Short-chain fatty acids in kidneys of sham-operated mice

Kidneys were taken from mice given sham surgery, the controls for a renal ischemia-reperfusion model of acute kidney injury. Short-chain fatty acids, largely produced by gut bacteria and carried in the blood, were measured by targeted GC-MS.

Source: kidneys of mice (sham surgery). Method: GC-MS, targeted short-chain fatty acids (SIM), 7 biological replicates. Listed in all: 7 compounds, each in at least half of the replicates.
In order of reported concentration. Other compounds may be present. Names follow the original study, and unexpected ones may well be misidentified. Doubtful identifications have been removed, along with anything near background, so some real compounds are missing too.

Acetic acid; Propionic acid; Butyric acid; Isobutyric acid; Caproic acid; Isovaleric acid; Valeric acid.

Acetic acid dominates the panel, with propionic and butyric acids far behind.